# SM 34:0;O2

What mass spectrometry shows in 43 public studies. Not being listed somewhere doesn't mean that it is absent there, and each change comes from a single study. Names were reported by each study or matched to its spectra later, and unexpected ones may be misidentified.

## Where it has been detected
• liver (Mus musculus): 5 studies
• blood serum (Homo sapiens): 4 studies
• blood plasma (Homo sapiens): 4 studies
• heart (Mus musculus): 4 studies
• wing (Bombyx mori): 1 study
• lung (Canis lupus familiaris): 1 study
• lung (Canis lupus familiaris with Toxocara canis): 1 study
• kidney marrow (Danio rerio): 1 study
• Huh7 cells (Homo sapiens): 1 study
• skeletal muscle (Homo sapiens): 1 study
• iPSC-derived brain organoids (Homo sapiens): 1 study
• heart left ventricle (Homo sapiens): 1 study
• colorectal tumor (Homo sapiens): 1 study
• neuroblastoma PDX-derived organoid cells (Homo sapiens): 1 study
• HCT116 cells (Homo sapiens): 1 study
• DLD-1 cells (Homo sapiens): 1 study
• tear fluid (Homo sapiens): 1 study
• urine (Homo sapiens): 1 study
• 786-O xenograft tumor (Homo sapiens with Mus musculus): 1 study
• breast milk (Homo sapiens): 1 study
• HepG2 cells (Homo sapiens): 1 study
• breast cancer cell lines (Homo sapiens): 1 study
• spleen B cells (Mus musculus): 1 study
• blood plasma (Mus musculus): 1 study
• hepatocytes (Mus musculus): 1 study
• blood serum (Mus musculus): 1 study
• colon contents (Mus musculus): 1 study
• colon contents (Mus musculus with Toxoplasma gondii): 1 study
• brown adipose tissue (Mus musculus): 1 study
• kidney (Mus musculus): 1 study
• feces (Mus musculus): 1 study
• cerebral cortex (Mus musculus): 1 study
• alveolar macrophages (Mus musculus): 1 study
• skeletal muscle satellite cells (Ovis aries): 1 study

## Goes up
• ischemia-reperfusion injury (45 days) vs uninjured, aged mice, in kidneys of male C57BL/6J mice: 1.7-fold (n=3)
• ApoD2 knockout vs wild type, in wings of Bombyx mori pupae at stage P3: 1.8-fold (n=4)